## Isoschaftoside

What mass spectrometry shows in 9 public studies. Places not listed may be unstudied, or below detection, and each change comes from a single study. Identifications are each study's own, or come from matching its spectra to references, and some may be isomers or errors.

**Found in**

- leaf (Camellia sinensis): 1 study
- tea infusion (Camellia sinensis): 1 study
- leaf (Chimonobambusa quadrangularis): 1 study
- developing grain (Oryza sativa): 1 study
- leaf (Oryza sativa): 1 study
- leaf sheath (Oryza sativa): 1 study
- seedling shoot (Oryza sativa): 1 study
- shoot (Secale cereale): 1 study
- leaf (Zea mays): 1 study

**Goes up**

- elevated temperature vs ambient, inferior spikelets at 15 days after flowering — dehulled developing grains from inferior spikelets of field-grown rice — 1.7-fold (n=6)
- elevated temperature vs ambient, superior spikelets at 15 days after flowering — dehulled developing grains from superior spikelets of field-grown rice — 2-fold (n=6)
- var. trengganuensis vs var. deltoidea, both from Kuala Terengganu — leaves of Ficus deltoidea plants — 4.1-fold (n=6)
- divergent bilobata accession vs typical var. bilobata, both from Kuala Terengganu — leaves of Ficus deltoidea plants — 99-fold (n=6)
- var. trengganuensis vs var. deltoidea, both from Batu Pahat — leaves of Ficus deltoidea plants — 5.9-fold (n=5)

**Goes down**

- var. angustifolia vs var. deltoidea, both from Kuala Terengganu — leaves of Ficus deltoidea plants — 34-fold (n=4)
- var. bilobata vs var. deltoidea, both from Kuala Terengganu — leaves of Ficus deltoidea plants — 26-fold (n=6)
- var. angustifolia vs var. deltoidea, both from Batu Pahat — leaves of Ficus deltoidea plants — 23-fold (n=6)